**Glycosidically bound volatile aglycones in Merlot wine from fully irrigated vines**

Merlot grapes from fully irrigated vines grown under a plastic cover were microvinified as red wine over two seasons. The glycoside fraction of the wine was separated from the free volatiles by solid-phase extraction, and its volatile aglycones were analysed by GC-MS/MS. These bound precursors are odourless but can release aroma compounds as wine ages.

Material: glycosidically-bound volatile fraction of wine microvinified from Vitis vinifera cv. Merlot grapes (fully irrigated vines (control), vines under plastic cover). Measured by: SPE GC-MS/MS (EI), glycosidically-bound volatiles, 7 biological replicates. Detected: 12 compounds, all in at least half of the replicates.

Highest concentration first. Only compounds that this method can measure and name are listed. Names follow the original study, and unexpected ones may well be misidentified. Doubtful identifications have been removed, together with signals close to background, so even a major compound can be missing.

| Rank | Metabolite |
| --- | --- |
| 1 | 3-Hydroxy-beta-damascone |
| 2 | 3-Oxo-alpha-ionol |
| 3 | 3-Hydroxy-7,8-dihydro-beta-ionol |
| 4 | Zingerone |
| 5 | Geraniol |
| 6 | Vomifoliol |
| 7 | trans-8-Hydroxylinalool |
| 8 | 4-Hydroxystyrene |
| 9 | 1-Octanol |
| 10 | cis-8-Hydroxylinalool |
| 11 | Nerol |
| 12 | Eugenol |

C13-norisoprenoids derived from carotenoid breakdown lead the list: 3-hydroxy-beta-damascone, 3-oxo-alpha-ionol and 3-hydroxy-7,8-dihydro-beta-ionol, with vomifoliol further down. Monoterpenols such as geraniol, nerol and the 8-hydroxylinalools follow, together with phenolic aglycones like zingerone and eugenol.